Title: TG 14:0_32:3

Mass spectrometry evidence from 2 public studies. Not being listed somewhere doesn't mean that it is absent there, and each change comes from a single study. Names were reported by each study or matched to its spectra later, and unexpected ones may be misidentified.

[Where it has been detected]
- breast cancer cell lines (Homo sapiens): 1 study
- EO771 cells (Mus musculus): 1 study

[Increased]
- mouse EO771 breast cancer cells | palmitoleic acid (5 µM, 2 days) vs DMSO | 3.7-fold (n=3)